**Metabolites detected in the pericarp of ripe yellow pepper fruit (positive ion mode)**

The pericarp, or fruit wall, was cut from Capsicum annuum fruits at full yellow ripeness and profiled by untargeted reverse-phase LC-MS. Capsaicinoids, the pungent compounds of chili peppers, are made mainly in the placenta inside the fruit, but can also occur in the wall.

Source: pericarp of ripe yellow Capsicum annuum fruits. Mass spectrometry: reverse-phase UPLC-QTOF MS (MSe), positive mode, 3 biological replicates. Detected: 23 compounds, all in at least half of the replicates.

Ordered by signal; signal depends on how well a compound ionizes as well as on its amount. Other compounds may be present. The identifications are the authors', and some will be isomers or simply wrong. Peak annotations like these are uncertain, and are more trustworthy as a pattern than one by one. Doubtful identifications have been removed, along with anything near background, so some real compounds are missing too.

DG 18:2_18:3; LPC 16:0; MG 18:2; DG 16:0_18:3; MGDG 18:3_18:3; Dihydrocapsaicin; MG 18:3; Nordihydrocapsaicin; LPE 16:0; Phenylalanine; Homodihydrocapsaicin; Arginine; Pipecolic acid; LPE 18:0; Capsidiol; LPC 18:3; LPE 18:3; Astragalin; Capsaicin glucoside; Arg-Ile; Leu-Leu.
Ala-Leu; Phe-Ile.

Glycerolipids and lysophospholipids lead the list, including diacylglycerols and a galactolipid carrying linolenic acid chains. Three capsaicinoids, dihydrocapsaicin, nordihydrocapsaicin and homodihydrocapsaicin, are present, as is capsidiol, a sesquiterpene defence compound of peppers. Rankings reflect signal strength in positive ion mode, which varies strongly between compound classes.